# Plasma metabolites (positive ion) in rats fed a high-fat high-fructose diet versus basal chow

Male Sprague-Dawley rats received either a basal chow diet with water or a 45%-fat diet with a fructose-glucose syrup solution for 10 weeks. This regimen models diet-induced obesity and metabolic disorder. Plasma was profiled by untargeted reverse-phase LC-MS in positive ion mode.

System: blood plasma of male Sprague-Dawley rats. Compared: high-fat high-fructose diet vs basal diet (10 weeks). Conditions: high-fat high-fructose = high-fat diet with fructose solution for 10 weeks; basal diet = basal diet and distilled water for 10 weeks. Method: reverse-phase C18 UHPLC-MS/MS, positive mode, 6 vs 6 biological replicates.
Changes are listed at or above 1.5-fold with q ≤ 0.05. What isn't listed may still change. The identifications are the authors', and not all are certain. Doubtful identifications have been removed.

Of 120 compounds tested, 10 were higher and 14 lower in “high-fat high-fructose” than in “basal diet”.

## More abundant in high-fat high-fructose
  Kynurenine	2.8x, 6/6 agree, q=0.0005
  LPE 22:5	2.6x, 6/6 agree, q=0.002
  LPE 20:4	2.2x, 6/6 agree, q=0.003
  LPE 22:6	2.2x, 6/6 agree, q=0.004
  CAR 18:0	2x, 6/6 agree, q=0.0001
  CAR 14:1	1.7x, 6/6 agree, q=0.0005
  CAR 18:1	1.7x, 6/6 agree, q=0.003
  N1-Acetylspermidine	1.7x, 6/6 agree, q=0.04
  MG 18:1	1.7x, 6/6 agree, q=0.003
  CAR 4:0;OH	1.7x, 6/6 agree, q=0.0009

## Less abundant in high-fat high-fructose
  Indole-3-propionic acid	4.1x, 6/6 agree, q=0.004
  Taurodeoxycholic acid	3.7x, 5/6 agree, q=0.02
  4-Guanidinobutanoic acid	3.2x, 6/6 agree, q=0.03
  12-Ketolithocholic acid	2.9x, 6/6 agree, q=0.006
  12-Ketochenodeoxycholic acid	2.5x, 5/6 agree, q=0.05
  3-Hydroxyisovalerylcarnitine	2.3x, 6/6 agree, q=0.0009
  CAR 3:0	2.1x, 6/6 agree, q=0.0001
  gamma-Glu-Met	2x, 6/6 agree, q=0.009
  LPC 17:0	2x, 6/6 agree, q=0.0004
  LPC 20:2	1.9x, 6/6 agree, q=0.0006
  LPC 15:0	1.9x, 6/6 agree, q=0.0002
  Carnitine	1.6x, 6/6 agree, q=0.002
  CAR 20:4	1.6x, 6/6 agree, q=0.02
  gamma-Glu-Ala	1.6x, 6/6 agree, q=0.04

The high-fat high-fructose diet raised kynurenine, long-chain acylcarnitines such as CAR 18:0 and CAR 18:1, and polyunsaturated lysophosphatidylethanolamines. Indole-3-propionic acid, a tryptophan product of gut bacteria, was lower, as were several secondary bile acids. The two diets also differ in plant fibre content, which influences these microbial metabolites.